# Metabolites in yellow oat-grass (Trisetum flavescens) leaves from a grassland biodiversity experiment

Leaves of yellow oat-grass, a meadow grass, were collected at peak biomass in May from plots of a long-running grassland experiment near Jena, Germany, whose plots differ in sown species richness. Frozen, freeze-dried leaves were extracted with aqueous methanol and acetate buffer. The extracts were profiled by untargeted positive-mode liquid chromatography–mass spectrometry. Plots of different species richness are pooled.

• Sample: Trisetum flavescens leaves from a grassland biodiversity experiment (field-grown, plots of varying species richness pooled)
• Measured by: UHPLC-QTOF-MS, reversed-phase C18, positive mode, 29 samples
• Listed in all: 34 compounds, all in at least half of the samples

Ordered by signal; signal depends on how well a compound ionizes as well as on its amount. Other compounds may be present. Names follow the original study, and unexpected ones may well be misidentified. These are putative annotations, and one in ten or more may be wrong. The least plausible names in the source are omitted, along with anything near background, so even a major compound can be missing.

1. Orientin
2. Vicenin-1
3. Vicenin III
4. Vitexin
5. Tricin
6. LPC 16:0
7. Glutamic acid
8. LPE 18:2
9. LPC 18:3
10. LPE 16:0
11. LPE 18:3
12. Quinic acid
13. Tricin 4'-O-(erythro-beta-guaiacylglyceryl) ether
14. Aspartic acid
15. 13-HOTrE
16. Pantothenic acid
17. Adenine
18. Tyrosine
19. Ferulic acid
20. Quercitrin
21. MGMG 18:2
22. 3-O-Feruloylquinic acid
23. Luteolin 7-glucoside
24. Sinapoyl glucoside
25. LPE 18:0
26. LPE 18:1
27. Ile-Pro
28. Pyridoxine
29. Roseoside
30. Leu-Val
31. gamma-Glu-Val
32. Ser-Ile
33. Thr-Leu
34. Leu-Leu

Flavone C-glycosides (orientin, vicenin-1, vicenin III, vitexin) lead the named compounds. Tricin and a tricin–guaiacylglyceryl ether are also present; tricin-derived flavonolignans are characteristic of grasses. Isomeric flavone glycosides are difficult to distinguish by mass spectrometry alone.